PC 22:6_34:5

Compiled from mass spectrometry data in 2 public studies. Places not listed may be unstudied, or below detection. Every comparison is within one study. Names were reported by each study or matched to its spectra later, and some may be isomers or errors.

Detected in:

- eye (Mus musculus); 1 study
- retina (Mus musculus); 1 study

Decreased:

- oxygen-induced retinopathy vs normal development, postnatal day 12 — retinas of C57BL/6J mouse pups — 1.6× (n=6)
- oxygen-induced retinopathy vs normal development, postnatal day 17 — retinas of C57BL/6J mouse pups — 1.8× (n=6)